**TG 48:3**

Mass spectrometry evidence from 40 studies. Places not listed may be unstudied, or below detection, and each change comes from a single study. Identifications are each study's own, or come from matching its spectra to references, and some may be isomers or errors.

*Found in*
* blood plasma (Homo sapiens) | 10 studies
* blood serum (Homo sapiens) | 4 studies
* heart (Mus musculus) | 2 studies
* liver (Mus musculus) | 2 studies
* adult (Caenorhabditis elegans) | 1 study
* cultured cells (Chaetoceros tenuissimus) | 1 study
* seed (Chenopodium album) | 1 study
* seed (Chenopodium formosanum) | 1 study
* seed (Chenopodium quinoa) | 1 study
* blood plasma (Gadus morhua) | 1 study
* peripheral blood mononuclear cells (Homo sapiens) | 1 study
* blood (Homo sapiens) | 1 study
* Huh7 cells (Homo sapiens) | 1 study
* skeletal muscle (Homo sapiens) | 1 study
* heart left ventricle (Homo sapiens) | 1 study
* breast cancer cell lines (Homo sapiens) | 1 study
* urine (Homo sapiens) | 1 study
* breast milk (Homo sapiens) | 1 study
* esophageal squamous cell carcinoma cells (Homo sapiens) | 1 study
* OVCAR-8 cells (Homo sapiens) | 1 study
* monocyte-derived macrophages (Homo sapiens with Mycobacterium tuberculosis) | 1 study
* gastrocnemius muscle (Mus musculus) | 1 study
* C2C12 cells (Mus musculus) | 1 study
* blood plasma (Mus musculus) | 1 study
* brown adipose tissue (Mus musculus) | 1 study
* cultured cells (Saccharomyces cerevisiae) | 1 study
* leaf (Solanum lycopersicum) | 1 study
* fruit pericarp (Solanum lycopersicum) | 1 study
* berry (Vitis vinifera) | 1 study
* ocean water column (microbial community) | 1 study

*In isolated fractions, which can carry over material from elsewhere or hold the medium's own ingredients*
* adult, cuticle surface (Drosophila melanogaster) | 1 study
* liver, microsomes (Gadus morhua) | 1 study
* blood plasma, very-low-density lipoproteins (Homo sapiens) | 1 study

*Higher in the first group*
* blood plasma of healthy adult volunteers; 4 h after high-carbohydrate breakfast vs fasted baseline: 5.1× (n=10)
* blood plasma of healthy adult volunteers; 9 h into high-carbohydrate meal feeding vs fasted baseline: 3.1× (n=9)

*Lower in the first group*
* human blood serum; chronic hepatitis B immune tolerant phase vs healthy: 1.6× (n=18)
* SV40 large T-immortalized mouse embryonic fibroblasts; TOFA (8 h) vs DMSO: 4.1× (n=3)
* SV40 large T-immortalized mouse embryonic fibroblasts; TOFA plus erastin vs erastin alone (8 h): 5.9× (n=3)